**Phospholipid and fatty acid changes in Candida glabrata lacking ASN2 after 3 h in DMEM (targeted negative-mode lipidomics)**

ASN2 encodes asparagine synthetase. Without it, Candida glabrata must take up asparagine, and DMEM does not supply any. Wild-type (CBS138) and ASN2-deletion cells were incubated for 3 h at 37 °C in DMEM, and their membrane phospholipids and free fatty acids were compared by targeted negative-mode LC-MS/MS.

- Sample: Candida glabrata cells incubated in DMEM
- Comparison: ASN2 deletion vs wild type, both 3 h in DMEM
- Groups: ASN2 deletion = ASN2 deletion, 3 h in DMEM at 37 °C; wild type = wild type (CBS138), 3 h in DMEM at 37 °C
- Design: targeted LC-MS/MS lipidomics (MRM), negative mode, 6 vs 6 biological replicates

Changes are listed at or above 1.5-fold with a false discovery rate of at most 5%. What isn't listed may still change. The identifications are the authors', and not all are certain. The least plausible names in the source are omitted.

Of 33 compounds tested, 25 were higher and none lower in “ASN2 deletion” than in “wild type”.

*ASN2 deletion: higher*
- LPE 18:0: 6×, 6/6 agree, q=2e-06
- LPI 18:0: 4.4×, 6/6 agree, q=3e-07
- PE 18:0_18:1: 3.3×, 6/6 agree, q=0.002
- PI 18:0_18:1: 2.6×, 6/6 agree, q=0.0002
- LPA 18:1: 2.6×, 6/6 agree, q=0.0008
- Stearic acid: 2.6×, 6/6 agree, q=3e-07
- LPE 16:0: 2.6×, 6/6 agree, q=6e-05
- Palmitic acid: 2.5×, 6/6 agree, q=3e-07
- PC 18:0_18:1: 2.5×, 6/6 agree, q=0.001
- Myristic acid: 2.5×, 6/6 agree, q=4e-07
- LPI 16:0: 2.3×, 6/6 agree, q=0.003
- PC 16:0_16:1: 2.3×, 6/6 agree, q=0.001
- PE 16:0_16:1: 2.2×, 5/6 agree, q=0.03
- PE 16:0_18:1: 2×, 5/6 agree, q=0.04
- PS 18:1_18:1: 1.9×, 5/5 agree, q=0.01
- PC 16:0_18:1: 1.8×, 6/6 agree, q=0.02
- PS 16:0_16:1: 1.8×, 5/6 agree, q=0.04
- PC 16:1_18:1: 1.8×, 5/6 agree, q=0.01
- PA 16:0_18:1: 1.8×, 6/6 agree, q=0.04
- PA 18:0_18:1: 1.7×, 6/6 agree, q=0.01
- PS 18:0_18:1: 1.7×, 5/6 agree, q=0.05
- PI 16:0_18:1: 1.7×, 6/6 agree, q=0.009
- PC 16:1_16:1: 1.6×, 6/6 agree, q=0.01
- PS 16:0_18:1: 1.6×, 5/6 agree, q=0.04
- FA 18:1: 1.6×, 6/6 agree, q=0.001

Most measured species (25 of 33) are higher in the deletion strain. Among the largest rises are species carrying a saturated stearoyl (18:0) chain, including LPE 18:0, LPI 18:0 and PE 18:0_18:1, and free palmitic, stearic and myristic acids also increase. The deletion mutant is a single strain compared with its parent.